## Metabolites in Staphylococcus aureus Newman grown in tryptic soy broth (HILIC LC-MS, positive ion mode)

Wild-type Staphylococcus aureus strain Newman was cultured aerobically for 12 hours in tryptone soya broth. The cell pellets were washed and extracted with cold organic solvent. Polar metabolites were measured by hydrophilic interaction chromatography and quadrupole time-of-flight mass spectrometry in positive ion mode.

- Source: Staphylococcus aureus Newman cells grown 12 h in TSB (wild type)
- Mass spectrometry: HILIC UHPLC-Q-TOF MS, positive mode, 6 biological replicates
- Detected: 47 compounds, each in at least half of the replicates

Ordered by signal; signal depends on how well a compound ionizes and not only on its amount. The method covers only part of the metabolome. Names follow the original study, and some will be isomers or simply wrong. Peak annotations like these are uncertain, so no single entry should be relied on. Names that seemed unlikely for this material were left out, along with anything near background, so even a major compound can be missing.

- Choline
- Glutamic acid
- Adenosine
- NAD+
- AMP
- Phe-Pro
- Ile-Pro
- N2-Acetyllysine
- N-Acetylarginine
- Acadesine
- Methionine
- Tyr-Pro
- Citrulline
- Phosphocholine
- Ala-Ala
- Phosphoserine
- Nicotinamide
- Aspartic acid
- Glutamine
- Uracil
- Ser-Ile
- Betaine
- Pro-Val
- 3-Carboxypropyl trimethylammonium
- Thymidine
- Val-Pro
- Tyrosine
- Urocanic acid
- Pro-Gln
- NADP+
- Glycerol 3-phosphate
- Lys-Pro
- Pyroglutamic acid
- GMP
- Arginine
- Pro-Glu
- Pro-Asn
- Argininosuccinic acid
- Gly-Pro
- Pyridoxine
- Pro-Ala
- ATP
- GDP
- Ile-Glu
- 3-Phosphoglyceric acid
- CDP
- Citric acid

Choline is the most intense signal. S. aureus does not make phosphatidylcholine but takes up choline to synthesize the osmoprotectant glycine betaine, which is also detected, so choline probably derives from the soy-based medium. Many proline-containing dipeptides appear, which likely reflects peptide uptake from the tryptone and soy digest in the broth.